# Neoschaftoside

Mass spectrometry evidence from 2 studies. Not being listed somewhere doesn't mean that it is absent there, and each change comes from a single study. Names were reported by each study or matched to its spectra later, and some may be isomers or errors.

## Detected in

flower (Dendrobium officinale) — 1 study
seed (Sorghum bicolor) — 1 study

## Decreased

glutinous cultivar GJH1 vs non-glutinous cultivar BTx623, in developing grains of Sorghum bicolor 32 days after flowering: 2.8x (n=3)